**Metabolites detected in human faeces from people with colorectal cancer and controls (positive ion mode)**

Stool samples from people with colorectal cancer and from participants at high or low risk were extracted with cold 80% methanol. The extracts were profiled by untargeted liquid chromatography–tandem mass spectrometry in positive ion mode. Faecal metabolites reflect diet, host secretions and the metabolism of the gut microbiota. The study related them to the plasmids carried by gut bacteria.

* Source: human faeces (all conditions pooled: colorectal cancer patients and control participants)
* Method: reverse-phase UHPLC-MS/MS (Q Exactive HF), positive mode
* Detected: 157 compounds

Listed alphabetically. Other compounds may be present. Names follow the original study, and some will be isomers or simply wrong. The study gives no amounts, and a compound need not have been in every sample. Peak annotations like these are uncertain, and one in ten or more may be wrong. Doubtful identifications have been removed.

* 1-Methyladenosine
* 1-Methylguanine
* 2-Aminoadipic acid
* 3-Methyl-2-oxobutanoic acid
* 3-Methylhistidine
* 3-Methylindole
* 3-Ureidopropionic acid
* 4-Acetamidobutanoic acid
* 4-Guanidinobutanoic acid
* 4-Hydroxycinnamic acid
* 5'-Methylthioadenosine
* 5-Aminopentanoic acid
* 5-Hydroxyindoleacetic acid
* 7-Methylguanine
* 7-Methylxanthine
* Adenosine
* Agmatine
* Ala-Ala
* Ala-Ile
* Ala-Lys
* Ala-Pro
* Ala-Tyr
* Ala-Val
* Allantoin
* alpha-Tocopherol
* AMP
* Anthranilic acid
* Arginine
* Asp-Glu
* Asp-Phe
* Asparagine
* Aspartic acid
* Biliverdin
* Biotin
* Cadaverine
* Caffeine
* Carbamoylaspartic acid
* Carnitine
* Cholesterol
* Choline
* Citrulline
* CMP
* Cotinine
* Creatine
* Creatinine
* Cyclo(Pro-Tyr)
* Cystine
* Cytidine
* Cytosine
* Daidzein
* Deoxyadenosine
* Deoxycytidine
* Deoxyguanosine
* Diaminopimelic acid
* Equol
* GABA
* gamma-Glu-Glu
* gamma-Glu-Leu
* Genistein
* Glu-Glu
* Glu-Thr
* Glucosamine
* Glutamic acid
* Glutamine
* Glutaric acid
* Gly-Leu
* Gly-Phe
* Gly-Pro
* Gly-Val
* Glycitein
* Guanidoacetic acid
* Guanine
* Hippuric acid
* Histamine
* Histidine
* Hypoxanthine
* Imidazoleacetic acid
* Indole
* Indole-3-acetic acid
* Indoleacrylic acid
* Indolelactic acid
* Inosine
* Kynurenic acid
* Leu-Ala
* Leu-Pro
* Lysine
* Maltose
* Methionine
* Methionine sulfoxide
* Methylimidazoleacetic acid
* N-Acetylarginine
* N-Acetylcadaverine
* N-Acetylglucosamine
* N-Acetyllactosamine
* N-Acetylleucine
* N-Acetylmethionine
* N-Acetylornithine
* N-Acetylphenylalanine
* N-Acetylputrescine
* N-Acetyltryptophan
* N-Acetylvaline
* N1-Methyl-4-pyridone-3-carboxamide
* N2,N2-Dimethylguanosine
* N6,N6,N6-Trimethyllysine
* N6-Acetyllysine
* N6-Methyladenine
* N8-Acetylspermidine
* Nicotinamide
* Nicotinic acid
* Ornithine
* Oxindole
* Palmitoylethanolamide
* Pantothenic acid
* Phe-Phe
* Phenethylamine
* Phenylacetylglutamine
* Phenylacetylglycine
* Phenylalanine
* Phytosphingosine
* Pipecolic acid
* Piperine
* Pro-Gly
* Pro-Leu
* Proline
* Pyridoxal
* Pyridoxamine
* Pyridoxine
* Pyroglutamic acid
* Quinic acid
* Riboflavin
* Serine
* Serotonin
* Spermidine
* Sphingosine
* Stachydrine
* Stercobilin
* Taurine
* Theobromine
* Theophylline
* Thiamine
* Thr-Leu
* Threonine
* Thymidine
* Thymine
* trans-4-Hydroxyproline
* Trigonelline
* Tryptamine
* Tryptophan
* Tyrosine
* UMP
* Uracil
* Urocanic acid
* Val-Phe
* Val-Pro
* Valine
* Xanthine
* Xanthurenic acid

Several bacterial signatures appear. These include stercobilin, which bacteria form from bilirubin, and the tryptophan products indole, 3-methylindole and indole-3-acetic acid. Also present are diaminopimelic acid from bacterial cell walls, the polyamines cadaverine and spermidine, and equol, which gut bacteria make from the soy isoflavone daidzein. Cotinine, a nicotine metabolite, points to tobacco exposure in at least some participants; because the names come from pooled samples, not every compound occurs in every person.